Serum metabolite changes in neonatal mice with experimental necrotizing enterocolitis

Necrotizing enterocolitis (NEC) is an inflammatory, necrotic disease of the newborn intestine, and it is modelled experimentally in mouse pups. Here, serum from 13-day-old pups that received oral saline for nine days with NEC induction is compared with serum from saline-fed pups that were not induced. Metabolites were measured by untargeted negative-mode LC-MS.

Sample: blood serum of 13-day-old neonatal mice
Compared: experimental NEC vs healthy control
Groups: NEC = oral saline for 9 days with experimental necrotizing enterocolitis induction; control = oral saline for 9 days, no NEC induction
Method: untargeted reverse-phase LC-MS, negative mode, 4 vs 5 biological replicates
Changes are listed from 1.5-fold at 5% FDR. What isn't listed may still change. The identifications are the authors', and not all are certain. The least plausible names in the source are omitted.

Of 75 compounds tested, 16 were higher and 3 lower in “NEC” than in “control”.

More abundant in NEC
alpha-Muricholic acid; 31-fold
Malic acid; 11-fold
p-Cresol sulfate; 8.1-fold
N-Acetylglutamic acid; 7-fold
Xanthosine; 5.6-fold
Inosine; 4.9-fold
3-Hydroxy-3-methylglutaric acid; 3.8-fold
4-Pyridoxic acid; 2.7-fold
Inositol; 2.2-fold
Tetradecanedioic acid; 1.8-fold
Suberic acid; 1.8-fold
Glucose; 1.7-fold
Hexadecanedioic acid; 1.7-fold
Riboflavin; 1.7-fold
Isovalerylglycine; 1.6-fold
Uridine; 1.6-fold

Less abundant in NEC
Deoxyuridine; 1.7-fold
Thymidine; 1.6-fold
Indoxyl sulfate; 1.6-fold

Several purine breakdown products are higher in NEC pups, namely inosine and xanthosine, as are malic acid and the mouse primary bile acid alpha-muricholic acid, which shows the largest rise. The pyrimidine nucleosides thymidine and deoxyuridine are lower, and so is the microbial tryptophan product indoxyl sulfate. The NEC procedure may involve more than one stressor, so these differences reflect the whole model and not a single insult.